**Summer versus winter metabolites in Ramalina farinacea thalli from Estonia**

Thalli of the lichen Ramalina farinacea, a partnership between a fungus and green algae, were collected at an Estonian site in summer (June-July) and in winter (January-March). They were freeze-dried, extracted in hot methanol and profiled by GC-MS after derivatization. The comparison asks which primary metabolites differ with season in naturally growing lichens.

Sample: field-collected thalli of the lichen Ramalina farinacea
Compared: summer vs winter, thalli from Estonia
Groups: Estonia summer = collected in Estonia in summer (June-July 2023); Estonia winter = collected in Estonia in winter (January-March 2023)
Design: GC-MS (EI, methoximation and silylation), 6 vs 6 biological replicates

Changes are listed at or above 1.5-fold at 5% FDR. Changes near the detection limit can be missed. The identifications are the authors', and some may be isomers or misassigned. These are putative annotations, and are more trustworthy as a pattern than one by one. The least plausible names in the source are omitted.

Of 18 compounds compared, 1 was higher and none lower in “Estonia summer” than in “Estonia winter”.

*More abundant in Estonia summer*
Compound	Factor
GABA	7.2-fold

GABA, a non-protein amino acid that accumulates in many photosynthetic organisms under stress and plays a part in nitrogen and carbon balance, is higher in summer thalli. The same direction appears in summer collections from several other countries. Field seasons differ in temperature, light and hydration together, so the change can't be attributed to any single factor, and each thallus was injected twice, so paired injections are not independent samples.